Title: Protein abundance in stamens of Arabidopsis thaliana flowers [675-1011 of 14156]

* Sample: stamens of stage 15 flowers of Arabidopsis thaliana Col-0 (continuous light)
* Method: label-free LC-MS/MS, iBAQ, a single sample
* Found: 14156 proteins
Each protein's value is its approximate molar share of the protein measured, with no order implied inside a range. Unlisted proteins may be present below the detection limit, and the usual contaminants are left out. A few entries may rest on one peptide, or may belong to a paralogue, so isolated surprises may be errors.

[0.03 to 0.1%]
* ACX3 (Acyl-coenzyme A oxidase 3, peroxisomal) [P0CZ23]
* ALDH2B4 (Aldehyde dehydrogenase family 2 member B4, mitochondrial) [Q9SU63]
* ANN1 (Annexin D1) [Q9SYT0]
* ANN2 (Annexin D2) [Q9XEE2]
* At1g52360 (Coatomer subunit beta'-2) [Q9C827]
* At1g54690 (Probable histone H2AXb) [Q9S9K7]
* At1g76160 (Pectinesterase, putative) [AT1G76160]
* At2g46140 (Desiccation-related protein At2g46140) [O82355]
* At3g23300 (Probable methyltransferase PMT1) [Q8H118]
* At3g25290 (Cytochrome b561 and DOMON domain-containing protein At3g25290) [Q9LSE7]
* At3g51070 (Probable methyltransferase PMT27) [Q9SD39]
* At3g55430 (glucan endo-1,3-beta-D-glucosidase) [AT3G55430]
* At4g00585 (Transmembrane protein) [AT4G00585]
* At4g24380 (Dihydrofolate reductase) [AT4G24380]
* At4g29680 (Alkaline-phosphatase-like family protein) [AT4G29680]
* AT5G13420
* At5g16450 (Putative 4-hydroxy-4-methyl-2-oxoglutarate aldolase 2) [Q9FFE0]
* AT5G60160
* CYS1 (Cysteine proteinase inhibitor 1) [Q945Q1]
* EMB3003 (Dihydrolipoyllysine-residue acetyltransferase component 5 of pyruvate dehydrogenase complex, chloroplastic) [Q9C8P0]
* FLA1 (Fasciclin-like arabinogalactan protein 1) [Q9FM65]
* FTSH1 (ATP-dependent zinc metalloprotease FTSH 1, chloroplastic) [Q39102]
* FUM1 (Fumarate hydratase 1, mitochondrial) [P93033]
* GLDP1 (Glycine dehydrogenase (decarboxylating) 1, mitochondrial) [Q94B78]
* GLP1 (Germin-like protein subfamily 3 member 1) [P94040]
* GLP10 (Germin-like protein subfamily 2 member 4) [Q9M263]
* GLP4 (Germin-like protein subfamily 2 member 1) [P94014]
* GLY3 (Persulfide dioxygenase ETHE1 homolog, mitochondrial) [Q9C8L4]
* GRF7 (14-3-3-like protein GF14 nu) [Q96300]
* GRXS12 (Monothiol glutaredoxin-S12, chloroplastic) [Q8LBS4]
* LTP6 (Non-specific lipid-transfer protein 6) [Q9LDB4]
* MDH2 (Malate dehydrogenase 2, cytoplasmic) [P57106]
* MVD1 (Diphosphomevalonate decarboxylase MVD1, peroxisomal) [O23722]
* NADP-ME3 (NADP-dependent malic enzyme 3) [Q9XGZ0]
* OEP163 (Outer envelope pore protein 16-3, chloroplastic/mitochondrial) [O48528]
* PAA2 (Proteasome subunit alpha type-6-B) [O81147]
* PAB2 (Polyadenylate-binding protein 2) [P42731]
* PAD1 (Proteasome subunit alpha type-7-A) [P30186]
* PAE1 (Proteasome subunit alpha type-5-A) [O81149]
* PAP1 (Probable plastid-lipid-associated protein 1, chloroplastic) [O81439]
* PBG1 (Proteasome subunit beta type-4) [Q7DLR9]
* PDIL2-3 (Protein disulfide-isomerase 2-3) [O48773]
* PER65 (Peroxidase 65) [Q9FJR1]
* petC (Cytochrome b6-f complex iron-sulfur subunit, chloroplastic) [Q9ZR03]
* PIP2-1 (Aquaporin PIP2-1) [P43286]
* PLIM2A (LIM domain-containing protein PLIM2a) [O80839]
* PYR4 (Dihydroorotase, mitochondrial) [O04904]
* RABD2B (Ras-related protein RABD2b) [Q9FPJ4]
* RABG3F (Ras-related protein RABG3f) [Q9LS94]
* RACK1C (Small ribosomal subunit protein RACK1x) [Q9LV28]
* RPL36A (Large ribosomal subunit protein eL36z) [O80929]
* RPL37C (Large ribosomal subunit protein eL37x) [Q8LEM8]
* RPN2 (Dolichyl-diphosphooligosaccharide--protein glycosyltransferase subunit 2) [Q93Z16]
* RPS20B (Small ribosomal subunit protein uS10y) [Q9STY6]
* RPT3 (26S proteasome regulatory subunit 6B homolog) [Q9SEI4]
* SFGH (S-formylglutathione hydrolase) [Q8LAS8]
* TMN12 (Transmembrane 9 superfamily member 12) [F4JRE0]
* TUBA3 [AT5G19780]
* VHA-H (V-type proton ATPase subunit H) [Q9LX65]

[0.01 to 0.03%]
* ACA7 (Putative calcium-transporting ATPase 7, plasma membrane-type) [O64806]
* ACLA-1 (ATP-citrate synthase alpha chain protein 1) [Q9SGY2]
* ACP1 (Acyl carrier protein 1, chloroplastic) [P11829]
* ADF2 (Actin-depolymerizing factor 2) [Q39251]
* ADF3 (Actin-depolymerizing factor 3) [Q9ZSK4]
* AGAL3 (Alpha-galactosidase 3) [Q8VXZ7]
* AGT2 (Alanine--glyoxylate aminotransferase 2 homolog 1, mitochondrial) [Q940M2]
* AGT3 (Alanine--glyoxylate aminotransferase 2 homolog 2, mitochondrial) [Q94AL9]
* AHA9 (ATPase 9, plasma membrane-type) [Q42556]
* AKR2B (Ankyrin repeat domain-containing protein 2B) [Q29Q26]
* ALDH10A8 (Aminoaldehyde dehydrogenase ALDH10A8, chloroplastic) [Q9S795]
* ALDH11A3 (NADP-dependent glyceraldehyde-3-phosphate dehydrogenase) [Q1WIQ6]
* ALDH6B2 (Methylmalonate-semialdehyde dehydrogenase [acylating], mitochondrial) [Q0WM29]
* APM1 (Aminopeptidase M1) [Q8VZH2]
* APP1 (Aminopeptidase P1) [F4JQH3]
* ARA1 (L-arabinokinase) [O23461]
* ASN1 (Asparagine synthetase [glutamine-hydrolyzing] 1) [P49078]
* ASP5 (Aspartate aminotransferase, chloroplastic) [P46248]
* ASPG1 (Protein ASPARTIC PROTEASE IN GUARD CELL 1) [Q9LS40]
* At1g04670 (Uncharacterized protein) [AT1G04670]
* At1g08110 (Lactoylglutathione lyase) [Q8H0V3]
* At1g09640 (Probable elongation factor 1-gamma 1) [O04487]
* At1g10590 (At1g10590/F20B24_1) [AT1G10590]
* At1g14810 (Semialdehyde dehydrogenase family protein) [AT1G14810]
* AT1G17100
* At1g19500 (Uncharacterized protein) [AT1G19500]
* At1g24360 (3-oxoacyl-[acyl-carrier-protein] reductase, chloroplastic) [P33207]
* At1g26320 (Zinc-binding dehydrogenase family protein) [AT1G26320]
* At1g26850 (Probable methyltransferase PMT2) [B9DFI7]
* At1g28305 (S-protein homolog) [AT1G28305]
* AT1G29250
* At1g30630 (Coatomer subunit epsilon-1) [Q9SA78]
* At1g30710 (Berberine bridge enzyme-like 9) [Q9SA86]
* At1g33590 (Leucine-rich repeat (LRR) family protein) [AT1G33590]
* At1g70730 (Probable phosphoglucomutase, cytoplasmic 2) [Q9SGC1]
* At1g75280 (Isoflavone reductase homolog P3) [P52577]
* At2g02050 (NADH dehydrogenase [ubiquinone] 1 beta subcomplex subunit 7) [Q9SKC9]
* At2g19940 (Probable N-acetyl-gamma-glutamyl-phosphate reductase, chloroplastic) [Q93Z70]
* At2g20870 (Putative cell wall protein) [P47925]
* At2g22230 (3-hydroxyacyl-[acyl-carrier-protein] dehydratase) [AT2G22230]
* At2g27730 (Uncharacterized protein At2g27730, mitochondrial) [Q9ZUX4]
* AT2G30200
* At2g34810 (Berberine bridge enzyme-like 16) [O64745]
* At2g37660 (Uncharacterized protein At2g37660, chloroplastic) [O80934]
* At3g05500 (REF/SRPP-like protein At3g05500) [Q9MA63]
* At3g05600 (soluble epoxide hydrolase) [AT3G05600]
* AT3G07480
* At3g09930 (GDSL esterase/lipase At3g09930) [Q9SF94]
* AT3G10460
* At3g12260 (NADH dehydrogenase [ubiquinone] 1 alpha subcomplex subunit 6) [Q9LHI0]
* At3g12800 (Peroxisomal 2,4-dienoyl-CoA reductase [(3E)-enoyl-CoA-producing]) [Q9LTV6]
* At3g15090 (AT3g15090/K15M2_24) [AT3G15090]
* At3g15260 (Probable protein phosphatase 2C 39) [Q9LDA7]
* At3g15280 ((thale cress) hypothetical protein) [AT3G15280]
* At3g15360 (Thioredoxin M4, chloroplastic) [Q9SEU6]
* At3g18570 (Oleosin family protein) [AT3G18570]
* At3g28820 (Mediator of RNA polymerase II transcription subunit-like protein, putative (DUF1216)) [AT3G28820]
* At3g43860 (Endoglucanase 16) [Q8VYG3]
* At3g44330 (Nicalin) [AT3G44330]
* AT3G53990
* At3g55290 ((thale cress) hypothetical protein) [AT3G55290]
* At3g59455 (Bifunctional inhibitor/lipid-transfer protein/seed storage 2S albumin superfamily protein) [AT3G59455]
* At3g61200 (Thioesterase domain-containing protein) [AT3G61200]
* At3g63540 (Thylakoid lumenal 19 kDa protein, chloroplastic) [P82658]
* At4g02140 (At4g02140) [AT4G02140]
* At4g10440 (Probable methyltransferase PMT17) [Q9SZX8]
* At4g12130 (Putative transferase At4g12130, mitochondrial) [Q8L733]
* At4g13230 (Uncharacterized protein At4g13230) [Q8LFD5]
* At4g13360 (3-hydroxyisobutyryl-CoA hydrolase-like protein 3, mitochondrial) [Q9T0K7]
* At4g21620 ((thale cress) hypothetical protein) [AT4G21620]
* At4g23560 (Endoglucanase 20) [Q9SUS0]
* At4g24130 ((thale cress) hypothetical protein) [AT4G24130]
* At4g24830 (Argininosuccinate synthase, chloroplastic) [Q9SZX3]
* At4g28440 (Uncharacterized protein At4g28440) [O49453]
* At5g02560 (Probable histone H2A.4) [Q9LZ46]
* At5g04830 ((thale cress) hypothetical protein) [AT5G04830]
* At5g06060 (Tropinone reductase homolog At5g06060) [Q9LHT0]
* At5g07600 (Pollen coat oleosin-glycine rich protein) [AT5G07600]
* At5g10730 (NAD(P)-binding domain-containing protein) [AT5G10730]
* At5g13980 (Probable alpha-mannosidase At5g13980) [Q8LPJ3]
* AT5G17340
* At5g26692 (Membrane lipoprotein) [AT5G26692]
* At5g28840 (GDP-mannose 3,5-epimerase) [Q93VR3]
* At5g45880 (At5g45880) [AT5G45880]
* At5g48480 (Uncharacterized protein At5g48480) [Q9LV66]
* At5g49950 (Alpha/beta-Hydrolases superfamily protein) [AT5G49950]
* AT5G56350
* AT5G59613
* At5g60615 (Putative defensin-like protein 274) [Q2V2W7]
* At5g62750 (Uncharacterized protein) [AT5G62750]
* At5g63680 (Pyruvate kinase) [AT5G63680]
* BAG7 (BAG family molecular chaperone regulator 7) [Q9LVA0]
* BFRUCT3 (Acid beta-fructofuranosidase 3, vacuolar) [Q43348]
* BGAL8 (Beta-galactosidase 8) [Q9SCV4]
* BOU (Mitochondrial carnitine/acylcarnitine carrier-like protein) [Q93XM7]
* BTF3 (Basic transcription factor 3) [Q9SMW7]
* CAC2 (Biotin carboxylase, chloroplastic) [O04983]
* CAD8 (Cinnamyl alcohol dehydrogenase 8) [Q02972]
* CATHB2 (Cathepsin B-like protease 2) [Q93VC9]
* CATHB3 (Cathepsin B-like protease 3) [Q94K85]
* CCaP1 (Cytosolic calcium-binding protein 1) [Q9SXE9]
* CCT1 (T-complex protein 1 subunit alpha) [P28769]
* CCT2 (T-complex protein 1 subunit beta) [Q940P8]
* CCT3 (T-complex protein 1 subunit gamma) [Q84WV1]
* CCT4 (T-complex protein 1 subunit delta) [Q9LV21]
* CCT6B (T-complex protein 1 subunit zeta 2) [Q8L7N0]
* CCT7 (T-complex protein 1 subunit eta) [Q9SF16]
* CCT8 (T-complex protein 1 subunit theta) [Q94K05]
* ChlADR1 (NADPH-dependent aldehyde reductase 1, chloroplastic) [Q9FZ42]
* CLC2 (Clathrin light chain 2) [O04209]
* CML42 (Calcium-binding protein CML42) [Q9SVG9]
* CRRSP26 (Cysteine-rich repeat secretory protein 26) [Q9LRL1]
* CSP4 (Cold shock domain-containing protein 4) [Q38896]
* CXE8 (Probable carboxylesterase 8) [O64640]
* CYFBP (Fructose-1,6-bisphosphatase, cytosolic) [Q9MA79]
* CYOP (Probable cytosolic oligopeptidase A) [Q949P2]
* CYP19-3 (Peptidyl-prolyl cis-trans isomerase CYP19-3) [Q38867]
* CYP19-4 (Peptidyl-prolyl cis-trans isomerase CYP19-4) [Q8LDP4]
* CYS2 (Cysteine proteinase inhibitor 2) [Q8L5T9]
* DCR (BAHD acyltransferase DCR) [Q9FF86]
* DHAR2 (Glutathione S-transferase DHAR2) [Q9FRL8]
* ECR (Very-long-chain enoyl-CoA reductase) [Q9M2U2]
* EMB1144 (Chorismate synthase, chloroplastic) [P57720]
* ENO1 (Enolase 1, chloroplastic) [Q9C9C4]
* ENODL14 (Early nodulin-like protein 14) [Q9SK27]
* ENODL15 (Early nodulin-like protein 15) [Q9SZ51]
* ENODL2 (Early nodulin-like protein 2) [Q9T076]
* EXL4 (Protein EXORDIUM-like 4) [Q9FY71]
* EXO70C2 (Exocyst complex component EXO70C2) [Q9FFX6]
* EXPA8 (Expansin-A8) [O22874]
* FBA6 (Fructose-bisphosphate aldolase 6, cytosolic) [Q9SJQ9]
* FKBP62 (Peptidyl-prolyl cis-trans isomerase FKBP62) [Q38931]
* FLA2 (Fasciclin-like arabinogalactan protein 2) [Q9SU13]
* FTSH2 (ATP-dependent zinc metalloprotease FTSH 2, chloroplastic) [O80860]
* GAD2 (Glutamate decarboxylase 2) [Q42472]
* GASA7 (Gibberellin-regulated protein 7) [O82328]
* GDH3 (Glycine cleavage system H protein 3, mitochondrial) [Q9LQL0]
* GDPD5 (Glycerophosphodiester phosphodiesterase GDPD5) [Q9C907]
* GER3 (Germin-like protein subfamily 3 member 3) [P94072]
* GGAT1 (Glutamate--glyoxylate aminotransferase 1) [Q9LR30]
* GLN1-5 (Glutamine synthetase cytosolic isozyme 1-5) [Q8GXW5]
* GLX2-2 (Hydroxyacylglutathione hydrolase cytoplasmic) [O24496]
* GRF1 (14-3-3-like protein GF14 chi) [P42643]
* GRF3 (14-3-3-like protein GF14 psi) [P42644]
* GRF6 (14-3-3-like protein G-BOX factor 14 lambda) [P48349]
* GSDA (Guanosine deaminase) [Q94BU8]
* GSTF10 (Glutathione S-transferase F10) [P42761]
* GSTL3 (Glutathione S-transferase L3) [Q9LZ06]
* GSTU20 (Glutathione S-transferase U20) [Q8L7C9]
* HMGS (Hydroxymethylglutaryl-CoA synthase) [P54873]
* HSP70-10 (Heat shock 70 kDa protein 10, mitochondrial) [Q9LDZ0]
* HSP70-17 (Heat shock 70 kDa protein 17) [F4JMJ1]
* HSP70-2 (Heat shock 70 kDa protein 2) [P22954]
* HSP70-3 (Heat shock 70 kDa protein 3) [O65719]
* HSP70-9 (Heat shock 70 kDa protein 9, mitochondrial) [Q8GUM2]
* IPP1 (Isopentenyl-diphosphate Delta-isomerase I, chloroplastic) [Q38929]
* IRX12 (Laccase-4) [O80434]
* JAL16 (Jacalin-related lectin 16) [O80735]
* KAB1 (Probable voltage-gated potassium channel subunit beta) [O23016]
* KCR1 (Very-long-chain 3-oxoacyl-CoA reductase 1) [Q8L9C4]
* KIN2 (Stress-induced protein KIN2) [P31169]
* LACS6 (Long chain acyl-CoA synthetase 6, peroxisomal) [Q8LPS1]
* LACS8 (Long chain acyl-CoA synthetase 8) [Q9SJD4]
* LCR34 (Putative defensin-like protein 142) [P82749]
* LCR4 (Putative defensin-like protein 148) [P82719]
* LFNR1 (Ferredoxin--NADP reductase, leaf isozyme 1, chloroplastic) [Q9FKW6]
* LHCB4.2 (Chlorophyll a-b binding protein CP29.2, chloroplastic) [Q9XF88]
* LHCB6 [AT1G15820]
* LTA2 (Dihydrolipoyllysine-residue acetyltransferase component 4 of pyruvate dehydrogenase complex, chloroplastic) [Q9SQI8]
* LTL1 (GDSL esterase/lipase LTL1) [Q9M8Y5]
* MEE23 (Monolignol oxidoreductase AtBBE-like 15) [O64743]
* ML3 (MD-2-related lipid-recognition protein 3) [Q9FF98]
* MMT1 (Methionine S-methyltransferase) [Q9LTB2]
* MPC1 (Mitochondrial pyruvate carrier 1) [Q949R9]
* MSBP1 (Membrane steroid-binding protein 1) [Q9XFM6]
* MTACP2 (Acyl carrier protein 2, mitochondrial) [O80800]
* MTHFR2 (Methylenetetrahydrofolate reductase (NADH) 2) [O80585]
* NAD9 (NADH dehydrogenase [ubiquinone] iron-sulfur protein 3) [Q95748]
* NIT3 (Nitrilase 3) [P46010]
* NSF (Vesicle-fusing ATPase) [Q9M0Y8]
* NTF2B (Nuclear transport factor 2B) [Q9C7F5]
* OASB (Cysteine synthase, chloroplastic/chromoplastic) [P47999]
* P4H4 (Probable prolyl 4-hydroxylase 4) [Q8LAN3]
* PAC1 (Proteasome subunit alpha type-4-A) [O81148]
* PAP3 (Probable plastid-lipid-associated protein 3, chloroplastic) [O82291]
* PATL1 (Patellin-1) [Q56WK6]
* PBB1 (Proteasome subunit beta type-7-A) [O23710]
* PBC1 (Proteasome subunit beta type-3-A) [Q9XI05]
* PBE1 (Proteasome subunit beta type-5-A) [O23717]
* PCK1 (Phosphoenolpyruvate carboxykinase (ATP) 1) [Q9T074]
* PCNA (Proliferating cellular nuclear antigen 1) [Q9M7Q7]
* PDH-E1 BETA (Pyruvate dehydrogenase E1 component subunit beta-2, chloroplastic) [Q9C6Z3]
* PDIL1-2 (Protein disulfide isomerase-like 1-2) [Q9SRG3]
* PER17 (Peroxidase 17) [Q9SJZ2]
* PER41 (Peroxidase 41) [O23609]
* petB (Cytochrome b6) [P56773]
* PGD3 (6-phosphogluconate dehydrogenase, decarboxylating 3, chloroplastic) [Q9FFR3]
* PGIC (Glucose-6-phosphate isomerase, cytosolic) [P34795]
* PGL5 (Probable 6-phosphogluconolactonase 5) [Q8LEV7]
* PGLP1A [AT5G36790]
* PHB3 (Prohibitin-3, mitochondrial) [O04331]
* PIP1-1 (Aquaporin PIP1-1) [P61837]
* PIP2-6 (Probable aquaporin PIP2-6) [Q9ZV07]
* PKP1 (Plastidial pyruvate kinase 1, chloroplastic) [Q9LIK0]
* PKP2 (Plastidial pyruvate kinase 2) [Q9FLW9]
* PME43 (Putative pectinesterase/pectinesterase inhibitor 43) [O23447]
* PNSL5 (Photosynthetic NDH subunit of lumenal location 5, chloroplastic) [Q9ASS6]
* PPA6 (Soluble inorganic pyrophosphatase 6, chloroplastic) [Q9LXC9]
* PPC2 (Phosphoenolpyruvate carboxylase 2) [Q5GM68]
* PPI1 (Proton pump-interactor 1) [O23144]
* PRXQ (Peroxiredoxin Q, chloroplastic) [Q9LU86]
* PSAE1 (Photosystem I reaction center subunit IV A, chloroplastic) [Q9S831]
* psbE (Cytochrome b559 subunit alpha) [P56779]
* psbF (Cytochrome b559 subunit beta) [P62095]
* PSL5 (Probable glucan 1,3-alpha-glucosidase) [Q9FN05]
* PYRE-F (Uridine 5'-monophosphate synthase) [Q42586]
* QCR9 (Cytochrome b-c1 complex subunit 9, mitochondrial) [Q9LXJ2]
* RAD52-2 (DNA repair RAD52-like protein 2, chloroplastic) [Q9FIJ4]
* RALFL17 (Protein RALF-like 17) [O48776]
* RBP45C (Polyadenylate-binding protein RBP45C) [Q93W34]
* RH11 (DEAD-box ATP-dependent RNA helicase 11) [Q8LA13]
* RHM1 (Trifunctional UDP-glucose 4,6-dehydratase/UDP-4-keto-6-deoxy-D-glucose 3,5-epimerase/UDP-4-keto-L-rhamnose-reductase RHM1) [Q9SYM5]
* RICE1 (Protein RISC-INTERACTING CLEARING 3'-5' EXORIBONUCLEASE 1) [Q9SF21]
* RPE (Ribulose-5-phosphate-3-epimerase, chloroplastic) [Q9SAU2]
* RPL13AB (Large ribosomal subunit protein uL13y) [Q9LRX8]
* RPL13D (Large ribosomal subunit protein eL13x) [Q9FF90]
* RPL19A (Large ribosomal subunit protein eL19x) [Q9SRX2]
* RPL19C (Large ribosomal subunit protein eL19y) [P49693]
* RPL34A (Large ribosomal subunit protein eL34z) [Q42351]
* RPL35B (Large ribosomal subunit protein uL29y) [O80626]
* RPL7C (Large ribosomal subunit protein uL30x) [P60039]
* RPN1A (26S proteasome non-ATPase regulatory subunit 2 homolog A) [Q9SIV2]
* RPN2A (26S proteasome non-ATPase regulatory subunit 1 homolog A) [O48844]
* RPN6 (26S proteasome non-ATPase regulatory subunit 11 homolog) [Q9LP45]
* RPN8A (26S proteasome non-ATPase regulatory subunit 7 homolog A) [O24412]
* RPS10B (Small ribosomal subunit protein eS10y) [Q9FFS8]
* RPS12C (Small ribosomal subunit protein eS12y) [Q9SKZ3]
* RPS15A (Small ribosomal subunit protein uS19u) [Q08112]
* RPS16C (Small ribosomal subunit protein uS9x) [Q42340]
* RPS25E (Small ribosomal subunit protein eS25w) [Q9T029]
* RPS7B (Small ribosomal subunit protein eS7y) [Q9M885]
* RPT2A (26S proteasome regulatory subunit 4 homolog A) [Q9SZD4]
* RPT4A (26S proteasome regulatory subunit 10B homolog A) [Q9SEI3]
* RTNLB2 (Reticulon-like protein B2) [Q9SUT9]
* SAG12 (Senescence-specific cysteine protease SAG12) [Q9FJ47]
* SBT1.8 (Subtilisin-like protease SBT1.8) [Q9ZUF6]
* SCPL25 (Serine carboxypeptidase-like 25) [Q8L9Y0]
* SCPL34 (Serine carboxypeptidase-like 34) [Q0WPR4]
* SCPL48 (Serine carboxypeptidase-like 48) [Q56WF8]
* SCPL51 (Serine carboxypeptidase-like 51) [Q67Y83]
* sks4 [AT4G22010]
* SMD1B (Small nuclear ribonucleoprotein SmD1b) [Q9SY09]
* STP6 (Sugar transport protein 6) [Q9SFG0]
* STR1 (Thiosulfate/3-mercaptopyruvate sulfurtransferase 1, mitochondrial) [O64530]
* SYNC1 (Asparagine--tRNA ligase, cytoplasmic 1) [Q9SW96]
* SYT1 (Synaptotagmin-1) [Q9SKR2]
* TIF3B1 (Eukaryotic translation initiation factor 3 subunit B) [Q9C5Z1]
* TIF3K1 (Eukaryotic translation initiation factor 3 subunit K) [Q9SZA3]
* TIL (Temperature-induced lipocalin-1) [Q9FGT8]
* TL29 (Thylakoid lumenal 29 kDa protein, chloroplastic) [P82281]
* TPP2 (Tripeptidyl-peptidase 2) [F4JVN6]
* TPT (Triose phosphate/phosphate translocator TPT, chloroplastic) [Q9ZSR7]
* TSN2 (Ribonuclease TUDOR 2) [Q9FLT0]
* TUBB5 (Tubulin beta-5 chain) [P29513]
* TUBB6 (Tubulin beta-6 chain) [P29514]
* UBA1 (Ubiquitin-activating enzyme E1 1) [P93028]
* UBC2 (Ubiquitin-conjugating enzyme E2 2) [P42745]
* UBC36 (Ubiquitin-conjugating enzyme E2 36) [Q9FZ48]
* UVR8 (Ultraviolet-B receptor UVR8) [Q9FN03]
* UXS1 (UDP-glucuronic acid decarboxylase 1) [Q8VZC0]
* VDAC4 (Mitochondrial outer membrane protein porin 4) [Q9FKM2]
* VEP1 (3-oxo-Delta(4,5)-steroid 5-beta-reductase) [Q9STX2]
* VHA-D (V-type proton ATPase subunit D) [Q9XGM1]
* VHA-d2 (V-type proton ATPase subunit d2) [Q9LHA4]
* VHA-E2 (V-type proton ATPase subunit E2) [Q9C9Z8]
* VPS29 (Vacuolar protein sorting-associated protein 29) [Q9STT2]
* VSP2 (Vegetative storage protein 2) [O82122]
* XK2 (Xylulose kinase 2) [Q949W8]